# Metabolites detected in Hu sheep ewe plasma by positive-mode reverse-phase LC-MS

Hu sheep are a highly prolific Chinese breed. Ewes were split into high-fertility and low-fertility groups according to the litter size of their previous lambing. Plasma was sampled during pregnancy, at colostrum secretion after lambing and at the first estrus after weaning, and was analysed by untargeted reverse-phase LC-MS in positive ion mode. The compounds listed are those identified across all samples taken together.

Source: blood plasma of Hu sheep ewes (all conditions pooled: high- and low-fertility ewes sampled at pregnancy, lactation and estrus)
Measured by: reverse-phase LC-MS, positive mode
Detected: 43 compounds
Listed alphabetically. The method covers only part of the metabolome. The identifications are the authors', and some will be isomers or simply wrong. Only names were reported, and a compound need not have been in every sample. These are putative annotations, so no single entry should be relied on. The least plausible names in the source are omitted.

1-Methylhistamine
2-Aminoadipic acid
2-Aminobutyric acid
2-Hydroxyisocaproic acid
3-Hydroxy-3-methylglutaric acid
3-Hydroxyisobutyric acid
3-Hydroxyisovaleric acid
4-Hydroxybenzoic acid
Acetoacetic acid
Alanine
Anthranilic acid
Arginine
Biliverdin
CAR 10:0
CAR 14:1
CAR 16:0
CAR 16:1
CAR 18:1
CAR 5:0
CAR 6:0
Cinnamoylglycine
Citrulline
Creatine
Cysteine
Glutamic acid
Hydroxyphenyllactic acid
Inositol
LPC 14:0
LPC 16:1
LPC 18:3
LPC 22:6
Methionine
Nicotinamide
PC 16:0_16:0
PC 16:0_18:1
PC 18:0_22:6
Pyroglutamic acid
Sarcosine
SM 18:1;O2/16:0
Succinic acid
Taurine
Threonine
Valine

Acylcarnitines ranging from CAR 5:0 to CAR 18:1 were identified. These are carnitine esters that carry fatty acids into mitochondria for oxidation. The ketone body acetoacetate and the leucine breakdown products 3-hydroxyisovaleric and 3-hydroxy-3-methylglutaric acid are also present, along with the usual plasma amino acids, lysophosphatidylcholines and a sphingomyelin.